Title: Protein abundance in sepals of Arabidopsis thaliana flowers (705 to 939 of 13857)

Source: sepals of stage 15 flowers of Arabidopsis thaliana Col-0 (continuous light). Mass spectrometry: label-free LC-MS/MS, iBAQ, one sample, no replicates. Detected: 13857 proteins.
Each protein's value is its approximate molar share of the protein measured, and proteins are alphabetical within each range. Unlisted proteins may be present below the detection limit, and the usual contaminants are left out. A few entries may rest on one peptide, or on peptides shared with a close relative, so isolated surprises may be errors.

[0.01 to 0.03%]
{"gene": "ACBP6", "protein": "Acyl-CoA-binding domain-containing protein 6"}
{"gene": "ACCT2", "protein": "Acetyl-CoA acetyltransferase 2"}
{"gene": "ACLB-2", "protein": "ATP-citrate synthase beta chain protein 2"}
{"gene": "ACO2", "protein": "1-aminocyclopropane-1-carboxylate oxidase 2"}
{"gene": "ACR12", "protein": "ACT domain-containing protein ACR12"}
{"gene": "ACT1", "protein": ""}
{"gene": "ACX1", "protein": "Peroxisomal acyl-coenzyme A oxidase 1"}
{"gene": "ACX4", "protein": "Acyl-coenzyme A oxidase 4, peroxisomal"}
{"gene": "AER", "protein": "NADPH-dependent oxidoreductase 2-alkenal reductase"}
{"gene": "AGAL3", "protein": "Alpha-galactosidase 3"}
{"gene": "AGP31", "protein": "Non-classical arabinogalactan protein 31"}
{"gene": "AHA3", "protein": "ATPase 3, plasma membrane-type"}
{"gene": "ALDH12A1", "protein": "Delta-1-pyrroline-5-carboxylate dehydrogenase 12A1, mitochondrial"}
{"gene": "ALDH5F1", "protein": "Succinate-semialdehyde dehydrogenase, mitochondrial"}
{"gene": "APM1", "protein": "Aminopeptidase M1"}
{"gene": "APP1", "protein": "Aminopeptidase P1"}
{"gene": "ARGAH1", "protein": "Arginase 1, mitochondrial"}
{"gene": "ARL8A", "protein": "ADP-ribosylation factor-like protein 8a"}
{"gene": "ARPN", "protein": "Basic blue protein"}
{"gene": "ASPG1", "protein": "Protein ASPARTIC PROTEASE IN GUARD CELL 1"}
{"gene": "At1g01170", "protein": "(thale cress) hypothetical protein"}
{"gene": "AT1G03230", "protein": ""}
{"gene": "At1g04420", "protein": "Aldo/keto reducatase family protein"}
{"gene": "At1g07750", "protein": "AT1G07750 protein"}
{"gene": "At1g09640", "protein": "Probable elongation factor 1-gamma 1"}
{"gene": "At1g12570", "protein": "At1g12570"}
{"gene": "AT1G15140", "protein": ""}
{"gene": "At1g29670", "protein": "GDSL esterase/lipase At1g29670"}
{"gene": "At1g47980", "protein": "Desiccation-like protein"}
{"gene": "At1g49750", "protein": "At1g49750"}
{"gene": "At1g52510", "protein": "(thale cress) hypothetical protein"}
{"gene": "At1g53070", "protein": "Lectin-like protein At1g53070"}
{"gene": "At1g54690", "protein": "Probable histone H2AXb"}
{"gene": "At1g58430", "protein": "GDSL esterase/lipase At1g58430"}
{"gene": "At1g70730", "protein": "Probable phosphoglucomutase, cytoplasmic 2"}
{"gene": "At1g75300", "protein": "At1g75300"}
{"gene": "At1g76160", "protein": "Pectinesterase, putative"}
{"gene": "At2g19940", "protein": "Probable N-acetyl-gamma-glutamyl-phosphate reductase, chloroplastic"}
{"gene": "At2g21250", "protein": "NAD(P)-linked oxidoreductase superfamily protein"}
{"gene": "At2g21620", "protein": "(thale cress) hypothetical protein"}
{"gene": "At2g27680", "protein": "At2g27680/F15K20.22"}
{"gene": "At2g27730", "protein": "Uncharacterized protein At2g27730, mitochondrial"}
{"gene": "At2g31390", "protein": "Probable fructokinase-1"}
{"gene": "At2g32240", "protein": "At2g32240/F22D22.1"}
{"gene": "At2g34460", "protein": "Uncharacterized protein At2g34460, chloroplastic"}
{"gene": "At2g36580", "protein": "Pyruvate kinase"}
{"gene": "At3g01980", "protein": "NAD(P)-binding Rossmann-fold superfamily protein"}
{"gene": "At3g03100", "protein": "Probable NADH dehydrogenase [ubiquinone] 1 alpha subcomplex subunit 12"}
{"gene": "At3g08740", "protein": "Elongation factor P (EF-P) family protein"}
{"gene": "At3g12800", "protein": "Peroxisomal 2,4-dienoyl-CoA reductase [(3E)-enoyl-CoA-producing]"}
{"gene": "At3g17940", "protein": "Aldose 1-epimerase"}
{"gene": "At4g00165", "protein": "Putative lipid-binding protein At4g00165"}
{"gene": "At4g02580", "protein": "NADH dehydrogenase [ubiquinone] flavoprotein 2, mitochondrial"}
{"gene": "AT4G12290", "protein": ""}
{"gene": "At4g21620", "protein": "(thale cress) hypothetical protein"}
{"gene": "At4g25900", "protein": "glucose-6-phosphate 1-epimerase"}
{"gene": "At4g29680", "protein": "Alkaline-phosphatase-like family protein"}
{"gene": "At4g31480", "protein": "Coatomer subunit beta-1"}
{"gene": "At4g32940", "protein": "Vacuolar-processing enzyme gamma-isozyme"}
{"gene": "At4g36195", "protein": "Prolyl carboxypeptidase like protein"}
{"gene": "AT5G04750", "protein": ""}
{"gene": "At5g04830", "protein": "(thale cress) hypothetical protein"}
{"gene": "At5g09550", "protein": "Guanosine nucleotide diphosphate dissociation inhibitor At5g09550"}
{"gene": "At5g10160", "protein": "3-hydroxyacyl-[acyl-carrier-protein] dehydratase"}
{"gene": "At5g11770", "protein": "NADH dehydrogenase [ubiquinone] iron-sulfur protein 7, mitochondrial"}
{"gene": "At5g12950", "protein": "Proline-tRNA ligase (DUF1680)"}
{"gene": "AT5G14030", "protein": ""}
{"gene": "At5g17000", "protein": "2-alkenal reductase [NAD(P)(+)]"}
{"gene": "At5g19140", "protein": "(thale cress) hypothetical protein"}
{"gene": "At5g19440", "protein": "NAD-dependent epimerase/dehydratase domain-containing protein"}
{"gene": "At5g24165", "protein": "(thale cress) hypothetical protein"}
{"gene": "At5g27470", "protein": "Serine--tRNA ligase, cytoplasmic"}
{"gene": "At5g47890", "protein": "NADH dehydrogenase [ubiquinone] 1 alpha subcomplex subunit 2"}
{"gene": "At5g55070", "protein": "Dihydrolipoyllysine-residue succinyltransferase component of 2-oxoglutarate dehydrogenase complex 1, mitochondrial"}
{"gene": "At5g66530", "protein": "glucose-6-phosphate 1-epimerase"}
{"gene": "ATJ3", "protein": "Chaperone protein dnaJ 3"}
{"gene": "ATP4", "protein": "ATP synthase protein MI25"}
{"gene": "atpI", "protein": "ATP synthase subunit a, chloroplastic"}
{"gene": "ATTI6", "protein": "Defensin-like protein 197"}
{"gene": "BFRUCT4", "protein": "Acid beta-fructofuranosidase 4, vacuolar"}
{"gene": "BGAL4", "protein": "Beta-galactosidase 4"}
{"gene": "BGAL6", "protein": "Beta-galactosidase 6"}
{"gene": "BGLU23", "protein": "Beta-glucosidase 23"}
{"gene": "BTF3", "protein": "Basic transcription factor 3"}
{"gene": "BTR1", "protein": "Protein BTR1"}
{"gene": "BXL5", "protein": "Probable beta-D-xylosidase 5"}
{"gene": "CAD5", "protein": "Cinnamyl alcohol dehydrogenase 5"}
{"gene": "CCOAOMT1", "protein": "Caffeoyl-CoA O-methyltransferase 1"}
{"gene": "CDSP32", "protein": "Thioredoxin-like protein CDSP32, chloroplastic"}
{"gene": "CEQORH", "protein": "Chloroplast envelope quinone oxidoreductase homolog"}
{"gene": "CER2", "protein": "Protein ECERIFERUM 2"}
{"gene": "CHLM", "protein": "Magnesium protoporphyrin IX methyltransferase, chloroplastic"}
{"gene": "CIB22", "protein": "NADH dehydrogenase [ubiquinone] 1 beta subcomplex subunit 9"}
{"gene": "CLPD", "protein": "Chaperone protein ClpD, chloroplastic"}
{"gene": "clpP1", "protein": "Chloroplastic ATP-dependent Clp protease proteolytic subunit 1"}
{"gene": "CLPR3", "protein": "ATP-dependent Clp protease proteolytic subunit-related protein 3, chloroplastic"}
{"gene": "CLPR4", "protein": "ATP-dependent Clp protease proteolytic subunit-related protein 4, chloroplastic"}
{"gene": "COR15B", "protein": "Protein COLD-REGULATED 15B, chloroplastic"}
{"gene": "COR47", "protein": "Dehydrin COR47"}
{"gene": "COX2", "protein": "Cytochrome c oxidase subunit 2"}
{"gene": "CP12-2", "protein": "Calvin cycle protein CP12-2, chloroplastic"}
{"gene": "CP29B", "protein": "RNA-binding protein CP29B, chloroplastic"}
{"gene": "CRT1", "protein": "Calreticulin-1"}
{"gene": "CWINV4", "protein": "Beta-fructofuranosidase, insoluble isoenzyme CWINV4"}
{"gene": "CYP20-1", "protein": "Peptidyl-prolyl cis-trans isomerase CYP20-1"}
{"gene": "CYT1", "protein": "Mannose-1-phosphate guanylyltransferase 1"}
{"gene": "CYTB5-D", "protein": "Cytochrome B5 isoform D"}
{"gene": "DIM", "protein": "Delta(24)-sterol reductase"}
{"gene": "DMP2", "protein": "Protein DMP2"}
{"gene": "ECR", "protein": "Very-long-chain enoyl-CoA reductase"}
{"gene": "EMB1241", "protein": ""}
{"gene": "EMB1467", "protein": "NADH dehydrogenase [ubiquinone] iron-sulfur protein 1, mitochondrial"}
{"gene": "EMB2360", "protein": "Glutathione reductase, chloroplastic"}
{"gene": "ENODL14", "protein": "Early nodulin-like protein 14"}
{"gene": "F-ATMBP", "protein": "Myrosinase-binding protein 2"}
{"gene": "FBA3", "protein": "Fructose-bisphosphate aldolase 3, chloroplastic"}
{"gene": "FKBP16-4", "protein": "Peptidyl-prolyl cis-trans isomerase FKBP16-4, chloroplastic"}
{"gene": "FLA1", "protein": "Fasciclin-like arabinogalactan protein 1"}
{"gene": "FSD1", "protein": "Superoxide dismutase [Fe] 1, chloroplastic"}
{"gene": "FTSH5", "protein": "ATP-dependent zinc metalloprotease FTSH 5, chloroplastic"}
{"gene": "FUM1", "protein": "Fumarate hydratase 1, mitochondrial"}
{"gene": "GAMMACA1", "protein": "Gamma carbonic anhydrase 1, mitochondrial"}
{"gene": "GAMMACA3", "protein": "Gamma carbonic anhydrase 3, mitochondrial"}
{"gene": "GDI1", "protein": "Guanosine nucleotide diphosphate dissociation inhibitor 1"}
{"gene": "GDI2", "protein": "Guanosine nucleotide diphosphate dissociation inhibitor 2"}
{"gene": "GEP", "protein": "Probable glutamyl endopeptidase, chloroplastic"}
{"gene": "GLPK", "protein": "Glycerol kinase"}
{"gene": "GLX2-2", "protein": "Hydroxyacylglutathione hydrolase cytoplasmic"}
{"gene": "GRF1", "protein": "14-3-3-like protein GF14 chi"}
{"gene": "GRF2", "protein": "14-3-3-like protein GF14 omega"}
{"gene": "GRXS12", "protein": "Monothiol glutaredoxin-S12, chloroplastic"}
{"gene": "GSTF10", "protein": "Glutathione S-transferase F10"}
{"gene": "GSTU20", "protein": "Glutathione S-transferase U20"}
{"gene": "GWD3", "protein": "Phosphoglucan, water dikinase, chloroplastic"}
{"gene": "HACL", "protein": "2-hydroxyacyl-CoA lyase"}
{"gene": "HEXO3", "protein": "Beta-hexosaminidase 3"}
{"gene": "HSP70-10", "protein": "Heat shock 70 kDa protein 10, mitochondrial"}
{"gene": "HSP70-14", "protein": "Heat shock 70 kDa protein 14"}
{"gene": "HSP70-3", "protein": "Heat shock 70 kDa protein 3"}
{"gene": "IPP1", "protein": "Isopentenyl-diphosphate Delta-isomerase I, chloroplastic"}
{"gene": "JAL35", "protein": "Jacalin-related lectin 35"}
{"gene": "KCR1", "protein": "Very-long-chain 3-oxoacyl-CoA reductase 1"}
{"gene": "LACS9", "protein": "Long chain acyl-CoA synthetase 9, chloroplastic"}
{"gene": "MDAR2", "protein": "Monodehydroascorbate reductase 2"}
{"gene": "MFP2", "protein": "Peroxisomal fatty acid beta-oxidation multifunctional protein MFP2"}
{"gene": "MP3", "protein": "Probable steroid-binding protein 3"}
{"gene": "MPA1", "protein": "Puromycin-sensitive aminopeptidase"}
{"gene": "MSBP1", "protein": "Membrane steroid-binding protein 1"}
{"gene": "NAD7", "protein": "NADH dehydrogenase [ubiquinone] iron-sulfur protein 2"}
{"gene": "NAD9", "protein": "NADH dehydrogenase [ubiquinone] iron-sulfur protein 3"}
{"gene": "NDPK2", "protein": "Nucleoside diphosphate kinase II, chloroplastic"}
{"gene": "NIT4", "protein": "Bifunctional nitrilase/nitrile hydratase NIT4"}
{"gene": "NRS/ER", "protein": "Bifunctional dTDP-4-dehydrorhamnose 3,5-epimerase/dTDP-4-dehydrorhamnose reductase"}
{"gene": "NTRC", "protein": "NADPH-dependent thioredoxin reductase 3"}
{"gene": "OSCA3.1", "protein": "Hyperosmolality-gated Ca2+ permeable channel 3.1"}
{"gene": "PAB2", "protein": "Polyadenylate-binding protein 2"}
{"gene": "PAC1", "protein": "Proteasome subunit alpha type-4-A"}
{"gene": "PAP1", "protein": "Probable plastid-lipid-associated protein 1, chloroplastic"}
{"gene": "PAP4", "protein": "Probable plastid-lipid-associated protein 4, chloroplastic"}
{"gene": "PBA1", "protein": "Proteasome subunit beta type-6"}
{"gene": "PBC1", "protein": "Proteasome subunit beta type-3-A"}
{"gene": "PBD2", "protein": "Proteasome subunit beta type-2-B"}
{"gene": "PDC2", "protein": "Pyruvate decarboxylase 2"}
{"gene": "PDIL1-4", "protein": "Protein disulfide isomerase-like 1-4"}
{"gene": "PER17", "protein": "Peroxidase 17"}
{"gene": "PETs", "protein": "Polyprotein of EF-Ts, chloroplastic"}
{"gene": "PGD3", "protein": "6-phosphogluconate dehydrogenase, decarboxylating 3, chloroplastic"}
{"gene": "PGDH1", "protein": "D-3-phosphoglycerate dehydrogenase 1, chloroplastic"}
{"gene": "PGI1", "protein": "Glucose-6-phosphate isomerase 1, chloroplastic"}
{"gene": "PGM1", "protein": "2,3-bisphosphoglycerate-independent phosphoglycerate mutase 1"}
{"gene": "PIP1-1", "protein": "Aquaporin PIP1-1"}
{"gene": "PIP2-4", "protein": "Probable aquaporin PIP2-4"}
{"gene": "PIP2-6", "protein": "Probable aquaporin PIP2-6"}
{"gene": "PPD6", "protein": "PsbP domain-containing protein 6, chloroplastic"}
{"gene": "PRF5", "protein": "Profilin-5"}
{"gene": "PSB28", "protein": "Photosystem II reaction center PSB28 protein, chloroplastic"}
{"gene": "PUMP1", "protein": "Mitochondrial uncoupling protein 1"}
{"gene": "QCR6-1", "protein": "Cytochrome b-c1 complex subunit 6-1, mitochondrial"}
{"gene": "QCR7-1", "protein": "Cytochrome b-c1 complex subunit 7-1, mitochondrial"}
{"gene": "QCR9", "protein": "Cytochrome b-c1 complex subunit 9, mitochondrial"}
{"gene": "RABC1", "protein": "Ras-related protein RABC1"}
{"gene": "RABD2B", "protein": "Ras-related protein RABD2b"}
{"gene": "RD19C", "protein": "Probable cysteine protease RD19C"}
{"gene": "RPL10", "protein": "Large ribosomal subunit protein uL10c"}
{"gene": "RPL11", "protein": "Large ribosomal subunit protein uL11c"}
{"gene": "RPL13", "protein": "Large ribosomal subunit protein uL13c"}
{"gene": "RPL13AB", "protein": "Large ribosomal subunit protein uL13y"}
{"gene": "RPL15", "protein": "Large ribosomal subunit protein uL15c"}
{"gene": "RPL30B", "protein": "Large ribosomal subunit protein eL30y"}
{"gene": "RPL36C", "protein": "Large ribosomal subunit protein eL36x"}
{"gene": "RPL38A", "protein": "Large ribosomal subunit protein eL38z/eL38y"}
{"gene": "RPL4A", "protein": "Large ribosomal subunit protein uL4z"}
{"gene": "RPN6", "protein": "26S proteasome non-ATPase regulatory subunit 11 homolog"}
{"gene": "RPS13", "protein": "Small ribosomal subunit protein uS13c"}
{"gene": "rps14", "protein": "Small ribosomal subunit protein uS14c"}
{"gene": "rps15", "protein": "Small ribosomal subunit protein uS15c"}
{"gene": "RPS15A", "protein": "Small ribosomal subunit protein uS19u"}
{"gene": "RPS16-1", "protein": "Small ribosomal subunit protein bS16cy"}
{"gene": "RPS19A", "protein": "Small ribosomal subunit protein eS19z"}
{"gene": "RPS2B", "protein": "Small ribosomal subunit protein uS5y/uS5u/uS5v"}
{"gene": "rps7-A", "protein": "Small ribosomal subunit protein uS7cz/uS7cy"}
{"gene": "RPT1A", "protein": "26S proteasome regulatory subunit 7 homolog A"}
{"gene": "RPT3", "protein": "26S proteasome regulatory subunit 6B homolog"}
{"gene": "SAHH2", "protein": "Adenosylhomocysteinase 2"}
{"gene": "SAM1", "protein": "S-adenosylmethionine synthase 1"}
{"gene": "SAM2", "protein": "S-adenosylmethionine synthase 2"}
{"gene": "SCP2", "protein": "Sterol carrier protein 2"}
{"gene": "SCPL24", "protein": "Serine carboxypeptidase 24"}
{"gene": "SCPL49", "protein": "Serine carboxypeptidase-like 49"}
{"gene": "SDH5", "protein": "Succinate dehydrogenase subunit 5, mitochondrial"}
{"gene": "SFGH", "protein": "S-formylglutathione hydrolase"}
{"gene": "SFR2", "protein": "Galactolipid galactosyltransferase SFR2, chloroplastic"}
{"gene": "SIR", "protein": "Assimilatory sulfite reductase (ferredoxin), chloroplastic"}
{"gene": "SMD1B", "protein": "Small nuclear ribonucleoprotein SmD1b"}
{"gene": "SPS1", "protein": "Sucrose-phosphate synthase 1"}
{"gene": "STR9", "protein": "Rhodanese-like domain-containing protein 9, chloroplastic"}
{"gene": "SYT1", "protein": "Synaptotagmin-1"}
{"gene": "TGG3", "protein": "Putative myrosinase 3"}
{"gene": "TIC110", "protein": "Protein TIC110, chloroplastic"}
{"gene": "TIC62", "protein": "Protein TIC 62, chloroplastic"}
{"gene": "TIF3I1", "protein": "Eukaryotic translation initiation factor 3 subunit I"}
{"gene": "TRX5", "protein": "Thioredoxin H5"}
{"gene": "TUBA3", "protein": ""}
{"gene": "TUBB4", "protein": "Tubulin beta-4 chain"}
{"gene": "TUBB5", "protein": "Tubulin beta-5 chain"}
{"gene": "UBC36", "protein": "Ubiquitin-conjugating enzyme E2 36"}
{"gene": "UCRQ-2", "protein": "Cytochrome b-c1 complex subunit 8-2, mitochondrial"}
{"gene": "UEV1C", "protein": "Ubiquitin-conjugating enzyme E2 variant 1C"}
{"gene": "UGT71B1", "protein": "UDP-glycosyltransferase 71B1"}
{"gene": "UGT75B1", "protein": "UDP-glycosyltransferase 75B1"}
{"gene": "UGT75D1", "protein": "UDP-glycosyltransferase 75D1"}
{"gene": "UP3", "protein": "Stress-response A/B barrel domain-containing protein UP3"}
{"gene": "VDAC4", "protein": "Mitochondrial outer membrane protein porin 4"}
{"gene": "VHA-d2", "protein": "V-type proton ATPase subunit d2"}
{"gene": "VSP2", "protein": "Vegetative storage protein 2"}